== Metabolites detected by GC-MS in hypocotyls of etiolated soybean seedlings, mock- and Rhizoctonia solani-inoculated ==

Week-old etiolated soybean seedlings of a cultivar susceptible to Rhizoctonia solani had their hypocotyls sandwiched between agar strips carrying the fungus (anastomosis group 4) or clean agar. Tissue from the lesion edges, or the matching region of control seedlings, was collected 24 and 48 hours later. The tissue was extracted in methanol and ethyl acetate, derivatized by methoximation and silylation, and analysed by gas chromatography-mass spectrometry, with most compounds named by spectral library matching. This page lists the compounds reported across all of these samples together.

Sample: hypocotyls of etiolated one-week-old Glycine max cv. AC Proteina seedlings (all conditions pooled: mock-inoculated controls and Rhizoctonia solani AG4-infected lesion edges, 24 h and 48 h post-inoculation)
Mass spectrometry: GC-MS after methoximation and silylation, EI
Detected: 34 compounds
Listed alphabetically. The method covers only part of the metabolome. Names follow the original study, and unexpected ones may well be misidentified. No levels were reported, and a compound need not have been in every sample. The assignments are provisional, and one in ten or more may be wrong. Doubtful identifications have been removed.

2-Aminoadipic acid
alpha-Linolenic acid
Asparagine
Benzoic acid
beta-Alanine
Erythrose
Fructose
Fumaric acid
GABA
Gluconic acid
Glucose
Glutamine
Glyceric acid
Glycine
Histidine
Isoleucine
Lactic acid
Leucine
Malic acid
Malonic acid
myo-Inositol
Oleic acid
Ornithine
Oxalic acid
Phenylalanine
Pipecolic acid
Proline
Pyroglutamic acid
Serine
Sorbitol
Succinic acid
Threonine
Tryptophan
Valine

Most of the names are primary metabolites: protein amino acids, the TCA-cycle acids succinate, fumarate and malate, and sugars and polyols such as glucose, fructose and myo-inositol. Pipecolic acid, a known signal in plant systemic defence, and alpha-linolenic acid, the precursor of jasmonates, are also among them. Infected samples contain fungal hyphae, so some compounds may come partly from the pathogen, and most identifications rest on library matches and not on authentic standards.